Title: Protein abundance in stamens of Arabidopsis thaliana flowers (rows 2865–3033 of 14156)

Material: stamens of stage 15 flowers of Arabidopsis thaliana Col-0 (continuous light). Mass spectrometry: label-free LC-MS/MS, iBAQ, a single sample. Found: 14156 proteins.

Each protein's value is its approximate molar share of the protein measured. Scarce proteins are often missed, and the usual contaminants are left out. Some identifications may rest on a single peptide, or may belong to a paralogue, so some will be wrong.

{"gene": "PPD5", "accession": "P82715", "name": "PsbP domain-containing protein 5, chloroplastic", "abundance (ppm)": 47}
{"gene": "BGAL7", "accession": "Q9SCV5", "name": "Beta-galactosidase 7", "abundance (ppm)": 47}
{"gene": "AGD8", "accession": "Q8H100", "name": "Probable ADP-ribosylation factor GTPase-activating protein AGD8", "abundance (ppm)": 47}
{"gene": "At3g12130", "accession": "Q9C7C3", "name": "Zinc finger CCCH domain-containing protein 36", "abundance (ppm)": 47}
{"gene": "SEC24C", "accession": "Q9M081", "name": "Protein transport protein SEC24 C", "abundance (ppm)": 47}
{"gene": "At1g69030", "accession": "AT1G69030", "name": "BSD domain-containing protein", "abundance (ppm)": 47}
{"gene": "UFD1", "accession": "AT2G21270", "name": "", "abundance (ppm)": 47}
{"gene": "PDX12", "accession": "Q9ZNR6", "name": "Pyridoxal 5'-phosphate synthase-like subunit PDX1.2", "abundance (ppm)": 47}
{"gene": "At1g76810", "accession": "AT1G76810", "name": "Translation initiation factor IF-2 like protein", "abundance (ppm)": 47}
{"gene": "PAP29", "accession": "Q9FMK9", "name": "Probable inactive purple acid phosphatase 29", "abundance (ppm)": 47}
{"gene": "AKR4C11", "accession": "Q9M338", "name": "Aldo-keto reductase family 4 member C11", "abundance (ppm)": 47}
{"gene": "At1g02470", "accession": "AT1G02470", "name": "Polyketide cyclase/dehydrase and lipid transport superfamily protein", "abundance (ppm)": 47}
{"gene": "FACE1", "accession": "Q8RX88", "name": "CAAX prenyl protease 1 homolog", "abundance (ppm)": 47}
{"gene": "PUB1", "accession": "Q9LF41", "name": "Probable ubiquitin conjugation factor E4", "abundance (ppm)": 47}
{"gene": "P4H3", "accession": "Q9LN20", "name": "Probable prolyl 4-hydroxylase 3", "abundance (ppm)": 47}
{"gene": "PYD2", "accession": "Q9FMP3", "name": "Dihydropyrimidinase", "abundance (ppm)": 47}
{"gene": "MTACP1", "accession": "P53665", "name": "Acyl carrier protein 1, mitochondrial", "abundance (ppm)": 47}
{"gene": "MKK2", "accession": "Q9S7U9", "name": "Mitogen-activated protein kinase kinase 2", "abundance (ppm)": 47}
{"gene": "At5g37475", "accession": "AT5G37475", "name": "Eukaryotic translation initiation factor 3 subunit J", "abundance (ppm)": 47}
{"gene": "At2g20930", "accession": "AT2G20930", "name": "AT2G20930 protein", "abundance (ppm)": 47}
{"gene": "SYT2", "accession": "B6ETT4", "name": "Synaptotagmin-2", "abundance (ppm)": 47}
{"gene": "SDHAF2", "accession": "Q9FI44", "name": "Succinate dehydrogenase assembly factor 2, mitochondrial", "abundance (ppm)": 47}
{"gene": "At2g03980", "accession": "Q9SIF5", "name": "GDSL esterase/lipase At2g03980", "abundance (ppm)": 47}
{"gene": "At1g19940", "accession": "Q9FXI9", "name": "Endoglucanase 2", "abundance (ppm)": 47}
{"gene": "UBC6", "accession": "P42750", "name": "Ubiquitin-conjugating enzyme E2 6", "abundance (ppm)": 47}
{"gene": "At1g65295", "accession": "AT1G65295", "name": "Ubiquitin carboxyl-terminal hydrolase", "abundance (ppm)": 47}
{"gene": "VSR1", "accession": "P93026", "name": "Vacuolar-sorting receptor 1", "abundance (ppm)": 47}
{"gene": "PME35", "accession": "Q9LYT5", "name": "Probable pectinesterase/pectinesterase inhibitor 35", "abundance (ppm)": 47}
{"gene": "At1g78150", "accession": "AT1G78150", "name": "(thale cress) hypothetical protein", "abundance (ppm)": 47}
{"gene": "WDR5A", "accession": "Q9M2Z2", "name": "COMPASS-like H3K4 histone methylase component WDR5A", "abundance (ppm)": 47}
{"gene": "RPP0C", "accession": "P57691", "name": "Large ribosomal subunit protein uL10x", "abundance (ppm)": 47}
{"gene": "PER30", "accession": "Q9LSY7", "name": "Peroxidase 30", "abundance (ppm)": 46}
{"gene": "At5g10460", "accession": "AT5G10460", "name": "At5g10460", "abundance (ppm)": 46}
{"gene": "At4g30310", "accession": "AT4G30310", "name": "FGGY carbohydrate kinase domain-containing protein", "abundance (ppm)": 46}
{"gene": "At1g07440", "accession": "P0DKI3", "name": "Tropinone reductase homolog At1g07440", "abundance (ppm)": 46}
{"gene": "UGT84A3", "accession": "O23401", "name": "UDP-glycosyltransferase 84A3", "abundance (ppm)": 46}
{"gene": "CuAOzeta", "accession": "Q8L866", "name": "Amine oxidase [copper-containing] zeta, peroxisomal", "abundance (ppm)": 46}
{"gene": "ATHB-9", "accession": "O04292", "name": "Homeobox-leucine zipper protein ATHB-9", "abundance (ppm)": 46}
{"gene": "At3g50520", "accession": "Q9SCS3", "name": "Phosphoglycerate mutase-like protein 4", "abundance (ppm)": 46}
{"gene": "At1g23100", "accession": "AT1G23100", "name": "Protein groES", "abundance (ppm)": 46}
{"gene": "At2g16940", "accession": "AT2G16940", "name": "At2g16940", "abundance (ppm)": 46}
{"gene": "PME34", "accession": "Q9M3B0", "name": "Probable pectinesterase/pectinesterase inhibitor 34", "abundance (ppm)": 46}
{"gene": "CINV1", "accession": "Q9LQF2", "name": "Alkaline/neutral invertase CINV1", "abundance (ppm)": 46}
{"gene": "CP29B", "accession": "Q9ZUU4", "name": "RNA-binding protein CP29B, chloroplastic", "abundance (ppm)": 46}
{"gene": "HNL", "accession": "Q9LFT6", "name": "Alpha-hydroxynitrile lyase", "abundance (ppm)": 46}
{"gene": "CPK34", "accession": "Q3E9C0", "name": "Calcium-dependent protein kinase 34", "abundance (ppm)": 46}
{"gene": "PAE2", "accession": "Q42134", "name": "Proteasome subunit alpha type-5-B", "abundance (ppm)": 46}
{"gene": "PERK4", "accession": "Q9ZNQ8", "name": "Proline-rich receptor-like protein kinase PERK4", "abundance (ppm)": 46}
{"gene": "AT5G39870", "accession": "AT5G39870", "name": "", "abundance (ppm)": 46}
{"gene": "MPH1", "accession": "Q9FL44", "name": "Protein MAINTENANCE OF PSII UNDER HIGH LIGHT 1", "abundance (ppm)": 46}
{"gene": "PDC1", "accession": "O82647", "name": "Pyruvate decarboxylase 1", "abundance (ppm)": 46}
{"gene": "At1g16790", "accession": "AT1G16790", "name": "At1g16790", "abundance (ppm)": 46}
{"gene": "AMPD", "accession": "O80452", "name": "AMP deaminase", "abundance (ppm)": 46}
{"gene": "IDH2", "accession": "P93032", "name": "Isocitrate dehydrogenase [NAD] regulatory subunit 2, mitochondrial", "abundance (ppm)": 46}
{"gene": "MRF2", "accession": "O80548", "name": "MA3 DOMAIN-CONTAINING TRANSLATION REGULATORY FACTOR 2", "abundance (ppm)": 46}
{"gene": "At5g67630", "accession": "AT5G67630", "name": "RuvB-like helicase", "abundance (ppm)": 46}
{"gene": "DEK4", "accession": "F4K4Y5", "name": "DEK domain-containing chromatin-associated protein 4", "abundance (ppm)": 46}
{"gene": "SCPL40", "accession": "Q0WRX3", "name": "Serine carboxypeptidase-like 40", "abundance (ppm)": 46}
{"gene": "RPS21C", "accession": "Q3E902", "name": "Small ribosomal subunit protein eS21y", "abundance (ppm)": 46}
{"gene": "DEGP7", "accession": "Q8RY22", "name": "Protease Do-like 7", "abundance (ppm)": 46}
{"gene": "CML20", "accession": "O82659", "name": "Probable calcium-binding protein CML20", "abundance (ppm)": 46}
{"gene": "LAC11", "accession": "Q8VZA1", "name": "Laccase-11", "abundance (ppm)": 46}
{"gene": "PRK3", "accession": "Q9M1L7", "name": "Pollen receptor-like kinase 3", "abundance (ppm)": 46}
{"gene": "At2g07360", "accession": "AT2G07360", "name": "Uncharacterized protein At2g07360", "abundance (ppm)": 46}
{"gene": "GWD1", "accession": "Q9SAC6", "name": "Alpha-glucan water dikinase 1, chloroplastic", "abundance (ppm)": 46}
{"gene": "CP29A", "accession": "Q43349", "name": "29 kDa ribonucleoprotein, chloroplastic", "abundance (ppm)": 46}
{"gene": "SYP32", "accession": "Q9LK09", "name": "Syntaxin-32", "abundance (ppm)": 46}
{"gene": "FTSH11", "accession": "Q9FGM0", "name": "ATP-dependent zinc metalloprotease FTSH 11, chloroplastic/mitochondrial", "abundance (ppm)": 46}
{"gene": "GAUT8", "accession": "Q9LSG3", "name": "Galacturonosyltransferase 8", "abundance (ppm)": 45}
{"gene": "At3g58140", "accession": "Q94K73", "name": "Phenylalanine--tRNA ligase, chloroplastic/mitochondrial", "abundance (ppm)": 45}
{"gene": "EMB175", "accession": "Q9FFN1", "name": "Pentatricopeptide repeat-containing protein At5g03800", "abundance (ppm)": 45}
{"gene": "CPN60B3", "accession": "C0Z361", "name": "Chaperonin 60 subunit beta 3, chloroplastic", "abundance (ppm)": 45}
{"gene": "SCPL35", "accession": "Q9LEY1", "name": "Serine carboxypeptidase-like 35", "abundance (ppm)": 45}
{"gene": "XTH3", "accession": "Q9LJR7", "name": "Xyloglucan endotransglucosylase/hydrolase protein 3", "abundance (ppm)": 45}
{"gene": "At2g17340", "accession": "Q949P3", "name": "Damage-control phosphatase At2g17340", "abundance (ppm)": 45}
{"gene": "NADP-ME1", "accession": "O82191", "name": "NADP-dependent malic enzyme 1", "abundance (ppm)": 45}
{"gene": "LSM7", "accession": "Q9SI54", "name": "Sm-like protein LSM7", "abundance (ppm)": 45}
{"gene": "PPC4-2", "accession": "O81716", "name": "Probable protein phosphatase 2C 21", "abundance (ppm)": 45}
{"gene": "At1g80480", "accession": "AT1G80480", "name": "CobW C-terminal domain-containing protein", "abundance (ppm)": 45}
{"gene": "FOLD4", "accession": "O65271", "name": "Bifunctional protein FolD 4, chloroplastic", "abundance (ppm)": 45}
{"gene": "At5g48960", "accession": "AT5G48960", "name": "HAD-superfamily hydrolase, subfamily IG, 5'-nucleotidase", "abundance (ppm)": 45}
{"gene": "At1g05150", "accession": "O23052", "name": "Uncharacterized TPR repeat-containing protein At1g05150", "abundance (ppm)": 45}
{"gene": "At1g65020", "accession": "AT1G65020", "name": "At1g65020", "abundance (ppm)": 45}
{"gene": "GASA11", "accession": "F4IQJ4", "name": "Gibberellin-regulated protein 11", "abundance (ppm)": 45}
{"gene": "MBD2", "accession": "Q8LA53", "name": "Methyl-CpG-binding domain-containing protein 2", "abundance (ppm)": 45}
{"gene": "ORLIKE", "accession": "Q8VYD8", "name": "Protein ORANGE-LIKE, chloroplastic", "abundance (ppm)": 45}
{"gene": "At4g37210", "accession": "AT4G37210", "name": "Tetratricopeptide SHNi-TPR domain-containing protein", "abundance (ppm)": 45}
{"gene": "At3g02900", "accession": "AT3G02900", "name": "Low-density receptor-like protein", "abundance (ppm)": 45}
{"gene": "SKP1B", "accession": "Q9FHW7", "name": "SKP1-like protein 1B", "abundance (ppm)": 45}
{"gene": "PUX10", "accession": "Q9M0N1", "name": "Plant UBX domain-containing protein 10", "abundance (ppm)": 45}
{"gene": "XXT2", "accession": "O22775", "name": "Xyloglucan 6-xylosyltransferase 2", "abundance (ppm)": 45}
{"gene": "At3g21600", "accession": "AT3G21600", "name": "Senescence/dehydration-associated protein-like protein", "abundance (ppm)": 45}
{"gene": "TOC159", "accession": "O81283", "name": "Translocase of chloroplast 159, chloroplastic", "abundance (ppm)": 45}
{"gene": "AGO4", "accession": "Q9ZVD5", "name": "Protein argonaute 4", "abundance (ppm)": 45}
{"gene": "PYRB", "accession": "P49077", "name": "Aspartate carbamoyltransferase, chloroplastic", "abundance (ppm)": 45}
{"gene": "CXE9", "accession": "O64641", "name": "Probable carboxylesterase 9", "abundance (ppm)": 45}
{"gene": "MTN1", "accession": "Q9T0I8", "name": "5'-methylthioadenosine nucleosidase", "abundance (ppm)": 45}
{"gene": "At1g05720", "accession": "AT1G05720", "name": "Selenoprotein F", "abundance (ppm)": 45}
{"gene": "ABCG6", "accession": "Q9FNB5", "name": "ABC transporter G family member 6", "abundance (ppm)": 45}
{"gene": "GASA14", "accession": "Q9LFR3", "name": "Gibberellin-regulated protein 14", "abundance (ppm)": 45}
{"gene": "AT5G40490", "accession": "AT5G40490", "name": "", "abundance (ppm)": 45}
{"gene": "ISPF", "accession": "Q9CAK8", "name": "2-C-methyl-D-erythritol 2,4-cyclodiphosphate synthase, chloroplastic", "abundance (ppm)": 45}
{"gene": "PME23", "accession": "Q8GXA1", "name": "Probable pectinesterase/pectinesterase inhibitor 23", "abundance (ppm)": 45}
{"gene": "DEGP8", "accession": "Q9LU10", "name": "Protease Do-like 8, chloroplastic", "abundance (ppm)": 45}
{"gene": "At3g07300", "accession": "AT3G07300", "name": "Translation initiation factor eIF2B subunit beta", "abundance (ppm)": 44}
{"gene": "HDT2", "accession": "Q56WH4", "name": "Histone deacetylase HDT2", "abundance (ppm)": 44}
{"gene": "MSI2", "accession": "O22468", "name": "WD-40 repeat-containing protein MSI2", "abundance (ppm)": 44}
{"gene": "CYP21-1", "accession": "O49605", "name": "Peptidyl-prolyl cis-trans isomerase CYP21-1", "abundance (ppm)": 44}
{"gene": "FAX2", "accession": "Q94A32", "name": "Protein FATTY ACID EXPORT 2, chloroplastic", "abundance (ppm)": 44}
{"gene": "AT3G62840", "accession": "AT3G62840", "name": "", "abundance (ppm)": 44}
{"gene": "At1g30300", "accession": "AT1G30300", "name": "(thale cress) hypothetical protein", "abundance (ppm)": 44}
{"gene": "At2g03480", "accession": "Q3EC77", "name": "Probable methyltransferase PMT5", "abundance (ppm)": 44}
{"gene": "At5g66550", "accession": "AT5G66550", "name": "Maf-like protein", "abundance (ppm)": 44}
{"gene": "UCH2", "accession": "O04482", "name": "Ubiquitin carboxyl-terminal hydrolase 2", "abundance (ppm)": 44}
{"gene": "ERABP1", "accession": "P33487", "name": "Auxin-binding protein 1", "abundance (ppm)": 44}
{"gene": "GLU1", "accession": "Q9ZNZ7", "name": "Ferredoxin-dependent glutamate synthase 1, chloroplastic/mitochondrial", "abundance (ppm)": 44}
{"gene": "PSD3", "accession": "A4GNA8", "name": "Phosphatidylserine decarboxylase proenzyme 3", "abundance (ppm)": 44}
{"gene": "CUL1", "accession": "Q94AH6", "name": "Cullin-1", "abundance (ppm)": 44}
{"gene": "BSK5", "accession": "Q9FIL1", "name": "Serine/threonine-protein kinase BSK5", "abundance (ppm)": 44}
{"gene": "TIM50", "accession": "Q8VYE2", "name": "Mitochondrial import inner membrane translocase subunit TIM50", "abundance (ppm)": 44}
{"gene": "IMDH3", "accession": "Q9SA14", "name": "3-isopropylmalate dehydrogenase 3, chloroplastic", "abundance (ppm)": 44}
{"gene": "BAM2", "accession": "O65258", "name": "Beta-amylase 2, chloroplastic", "abundance (ppm)": 44}
{"gene": "SPH8", "accession": "B3H453", "name": "S-protein homolog 8", "abundance (ppm)": 44}
{"gene": "LESV", "accession": "Q5EAH9", "name": "Protein LIKE EARLY STARVATION, chloroplastic", "abundance (ppm)": 44}
{"gene": "SDR1", "accession": "Q9M2E2", "name": "(+)-neomenthol dehydrogenase", "abundance (ppm)": 44}
{"gene": "rps4", "accession": "P56799", "name": "Small ribosomal subunit protein uS4c", "abundance (ppm)": 44}
{"gene": "At3g60810", "accession": "AT3G60810", "name": "(thale cress) hypothetical protein", "abundance (ppm)": 44}
{"gene": "At3g46220", "accession": "Q9LX73", "name": "E3 UFM1-protein ligase 1 homolog", "abundance (ppm)": 44}
{"gene": "At5g07490", "accession": "AT5G07490", "name": "Transmembrane protein", "abundance (ppm)": 44}
{"gene": "At2g44640", "accession": "AT2G44640", "name": "Expressed protein", "abundance (ppm)": 44}
{"gene": "ECA4", "accession": "Q9XES1", "name": "Calcium-transporting ATPase 4, endoplasmic reticulum-type", "abundance (ppm)": 44}
{"gene": "MBD11", "accession": "Q9LW00", "name": "Methyl-CpG-binding domain-containing protein 11", "abundance (ppm)": 44}
{"gene": "At3g51250", "accession": "Q9SD22", "name": "Senescence/dehydration-associated protein At3g51250", "abundance (ppm)": 44}
{"gene": "GC6", "accession": "B0F9L4", "name": "Golgin candidate 6", "abundance (ppm)": 44}
{"gene": "At1g21080", "accession": "AT1G21080", "name": "At1g21080/T22I11_9", "abundance (ppm)": 44}
{"gene": "AT5G16550", "accession": "AT5G16550", "name": "", "abundance (ppm)": 44}
{"gene": "RH37", "accession": "Q84W89", "name": "DEAD-box ATP-dependent RNA helicase 37", "abundance (ppm)": 44}
{"gene": "At5g11280", "accession": "AT5G11280", "name": "(thale cress) hypothetical protein", "abundance (ppm)": 44}
{"gene": "At2g35605", "accession": "AT2G35605", "name": "(thale cress) hypothetical protein", "abundance (ppm)": 44}
{"gene": "NANMT1", "accession": "Q9SCP7", "name": "Nicotinate N-methyltransferase 1", "abundance (ppm)": 44}
{"gene": "RS2Z33", "accession": "Q8VYA5", "name": "Serine/arginine-rich splicing factor RS2Z33", "abundance (ppm)": 44}
{"gene": "At4g38690", "accession": "AT4G38690", "name": "(thale cress) hypothetical protein", "abundance (ppm)": 44}
{"gene": "ABCD1", "accession": "Q94FB9", "name": "ABC transporter D family member 1", "abundance (ppm)": 44}
{"gene": "CER1", "accession": "F4HVY0", "name": "Very-long-chain aldehyde decarbonylase CER1", "abundance (ppm)": 44}
{"gene": "AGD6", "accession": "Q9M354", "name": "Probable ADP-ribosylation factor GTPase-activating protein AGD6", "abundance (ppm)": 43}
{"gene": "HIT4", "accession": "A2RVJ8", "name": "Protein HEAT INTOLERANT 4", "abundance (ppm)": 43}
{"gene": "At1g01630", "accession": "AT1G01630", "name": "Putative polyphosphoinositide binding protein", "abundance (ppm)": 43}
{"gene": "NFYC9", "accession": "Q8L4B2", "name": "Nuclear transcription factor Y subunit C-9", "abundance (ppm)": 43}
{"gene": "CPSF160", "accession": "Q9FGR0", "name": "Cleavage and polyadenylation specificity factor subunit 1", "abundance (ppm)": 43}
{"gene": "GLO2", "accession": "Q9LRS0", "name": "Glycolate oxidase 2", "abundance (ppm)": 43}
{"gene": "At2g21510", "accession": "AT2G21510", "name": "DNAJ heat shock N-terminal domain-containing protein", "abundance (ppm)": 43}
{"gene": "SCE1", "accession": "Q42551", "name": "SUMO-conjugating enzyme SCE1", "abundance (ppm)": 43}
{"gene": "At5g61970", "accession": "AT5G61970", "name": "Signal recognition particle subunit SRP68", "abundance (ppm)": 43}
{"gene": "RABA2B", "accession": "Q9LNW1", "name": "Ras-related protein RABA2b", "abundance (ppm)": 43}
{"gene": "CYSD1", "accession": "Q9S6Z7", "name": "Bifunctional L-3-cyanoalanine synthase/cysteine synthase D1", "abundance (ppm)": 43}
{"gene": "At1g03350", "accession": "AT1G03350", "name": "BSD domain-containing protein", "abundance (ppm)": 43}
{"gene": "SE", "accession": "Q9ZVD0", "name": "Serrate RNA effector molecule", "abundance (ppm)": 43}
{"gene": "At3g48410", "accession": "AT3G48410", "name": "Alpha/beta-Hydrolases superfamily protein", "abundance (ppm)": 43}
{"gene": "TOPP1", "accession": "P30366", "name": "Serine/threonine-protein phosphatase PP1 isozyme 1", "abundance (ppm)": 43}
{"gene": "CHLD", "accession": "Q9SJE1", "name": "Magnesium-chelatase subunit ChlD, chloroplastic", "abundance (ppm)": 43}
{"gene": "PRL1", "accession": "Q42384", "name": "Protein pleiotropic regulatory locus 1", "abundance (ppm)": 43}
{"gene": "At2g46300", "accession": "AT2G46300", "name": "Late embryogenesis abundant (LEA) hydroxyproline-rich glycoprotein family", "abundance (ppm)": 43}
{"gene": "AAE17", "accession": "F4KBF3", "name": "Probable acyl-activating enzyme 17, peroxisomal", "abundance (ppm)": 43}
{"gene": "BIG3", "accession": "Q9LPC5", "name": "Brefeldin A-inhibited guanine nucleotide-exchange protein 3", "abundance (ppm)": 43}
{"gene": "GPAT5", "accession": "Q9CAY3", "name": "Glycerol-3-phosphate acyltransferase 5", "abundance (ppm)": 43}
{"gene": "RPS8B", "accession": "Q9FIF3", "name": "Small ribosomal subunit protein eS8y", "abundance (ppm)": 43}
{"gene": "EHD1", "accession": "Q94CF0", "name": "EH domain-containing protein 1", "abundance (ppm)": 43}
{"gene": "At5g18970", "accession": "AT5G18970", "name": "(thale cress) hypothetical protein", "abundance (ppm)": 43}
{"gene": "At1g10310", "accession": "Q9SY73", "name": "NADPH-dependent pterin aldehyde reductase", "abundance (ppm)": 43}